**Cer 18:0;O2/24:1**

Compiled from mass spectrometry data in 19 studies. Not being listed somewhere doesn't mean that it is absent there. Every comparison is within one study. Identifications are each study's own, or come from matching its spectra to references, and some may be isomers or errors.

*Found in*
* blood serum (Homo sapiens)	5 studies
* blood plasma (Homo sapiens)	4 studies
* liver (Mus musculus)	3 studies
* blood (Homo sapiens)	1 study
* HCT116 cells (Homo sapiens)	1 study
* breast milk (Homo sapiens)	1 study
* EO771 cells (Mus musculus)	1 study
* cancer-associated adipocytes (Mus musculus)	1 study
* skin (Mus musculus)	1 study
* colon (Mus musculus)	1 study
* C2C12 cells (Mus musculus)	1 study
* hepatocytes (Mus musculus)	1 study
* bone marrow-derived megakaryocytes (Mus musculus)	1 study

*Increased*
* FH-deficient RCC vs FH-wildtype RCC, in human blood plasma: 2.7x (n=10)
* fatal vs asymptomatic COVID-19, in serum of adult COVID-19 patients without major comorbidities: 1.6x (n=16)
* female vs male, both XX sex chromosomes, in liver of mice: 1.5x (n=10)

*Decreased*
* palmitoleic acid (5 µM, 2 days) vs DMSO, in mouse EO771 breast cancer cells: 1.9x (n=3)